# TG 18:1_32:0

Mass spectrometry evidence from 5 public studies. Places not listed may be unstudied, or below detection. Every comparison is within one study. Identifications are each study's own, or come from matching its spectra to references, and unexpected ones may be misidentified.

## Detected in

N/TERT-1 cells (Homo sapiens)  1 study
blood serum (Homo sapiens)  1 study
blood plasma (Homo sapiens)  1 study
breast cancer cell lines (Homo sapiens)  1 study
EO771 cells (Mus musculus)  1 study

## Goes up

acute COVID-19 (at hospital admission) vs healthy controls — EDTA blood plasma of adults — 1.6× (n=28)
6 months after COVID-19 hospitalization vs healthy controls — EDTA blood plasma of adults — 1.7× (n=28)

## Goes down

palmitoleic acid (5 µM, 2 days) vs DMSO — mouse EO771 breast cancer cells — 1.6× (n=3)